TG 60:11

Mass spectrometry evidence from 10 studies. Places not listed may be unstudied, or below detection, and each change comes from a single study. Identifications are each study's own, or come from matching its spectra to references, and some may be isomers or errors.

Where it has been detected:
  kidney marrow (Danio rerio) | 1 study
  blood plasma (Gadus morhua) | 1 study
  breast milk (Homo sapiens) | 1 study
  blood plasma (Homo sapiens) | 1 study
  esophageal squamous cell carcinoma cells (Homo sapiens) | 1 study
  monocyte-derived macrophages (Homo sapiens with Mycobacterium tuberculosis) | 1 study
  blood plasma (Mus musculus) | 1 study
  ovary (Mytilus edulis) | 1 study
  testis (Mytilus edulis) | 1 study
  ocean water column (microbial community) | 1 study

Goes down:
  A769662 (8 h) vs DMSO — SV40 large T-immortalized mouse embryonic fibroblasts — 3.8× (n=3)
  A769662 plus erastin vs erastin alone (8 h) — SV40 large T-immortalized mouse embryonic fibroblasts — 2.6× (n=3)
  TOFA (8 h) vs DMSO — SV40 large T-immortalized mouse embryonic fibroblasts — 5× (n=3)
  TOFA plus erastin vs erastin alone (8 h) — SV40 large T-immortalized mouse embryonic fibroblasts — 4.7× (n=3)

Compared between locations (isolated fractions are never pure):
  ovary vs testis — Mytilus edulis — 2.1× higher (n=43)